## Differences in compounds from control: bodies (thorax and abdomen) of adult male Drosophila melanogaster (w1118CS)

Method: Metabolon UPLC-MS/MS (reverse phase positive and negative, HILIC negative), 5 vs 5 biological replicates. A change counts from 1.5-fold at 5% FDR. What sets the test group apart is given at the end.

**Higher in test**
  Oxaloacetic acid [12×, 5/5 agree, q=0.0007]
  Malic acid [6.3×, 5/5 agree, q=0.0007]
  Fumaric acid [6.1×, 5/5 agree, q=0.0007]
  CAR 3:0 [4.1×, 5/5 agree, q=0.0002]
  Maltose [1.8×, 5/5 agree, q=0.04]
  Pantetheine 4'-phosphate [1.7×, 5/5 agree, q=0.01]
  Thioproline [1.5×, 5/5 agree, q=0.02]

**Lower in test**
  3-Hydroxybutyric acid [2.8×, 4/4 agree, q=0.03]
  gamma-Glu-Gly [2.8×, 4/4 agree, q=0.002]
  Gulonic acid [2.4×, 5/5 agree, q=0.03]
  Ethylmalonic acid [2.4×, 5/5 agree, q=0.002]
  Allantoin [2.2×, 5/5 agree, q=0.03]
  Hexanoylglycine [2.2×, 5/5 agree, q=0.003]
  3-Hydroxydecanoic acid [2.2×, 5/5 agree, q=0.01]
  3-Hydroxyoctanoic acid [2.1×, 5/5 agree, q=0.002]
  Dodecanedioic acid [2×, 5/5 agree, q=0.04]
  Pseudouridine [1.9×, 5/5 agree, q=0.04]
  Xanthosine [1.9×, 5/5 agree, q=0.04]
  Mannitol or Sorbitol [1.8×, 5/5 agree, q=0.02]
  N-Acetylphenylalanine [1.6×, 4/4 agree, q=0.04]
  2-Hydroxyglutaric acid [1.6×, 5/5 agree, q=0.04]
  Tetradecanedioic acid [1.5×, 5/5 agree, q=0.05]

The two groups: refed with glucose (1 h) vs fasted, after 7 days of high sugar diet. Male flies were kept for 7 days on food containing 30% sucrose and then fasted for 18–24 h with water. They were given either agar with 400 mM glucose or plain agar for 1 h before thorax and abdomen were collected. The comparison asks how a sugar-rich diet alters the metabolic response to a meal.

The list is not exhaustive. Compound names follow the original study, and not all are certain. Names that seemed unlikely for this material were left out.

Oxaloacetic, malic and fumaric acid rise strongly after the glucose meal. The medium-chain 3-hydroxy fatty acids 3-hydroxydecanoic and 3-hydroxyoctanoic acid fall, as do 3-hydroxybutyric acid and hexanoylglycine. Among the sugars, maltose rises.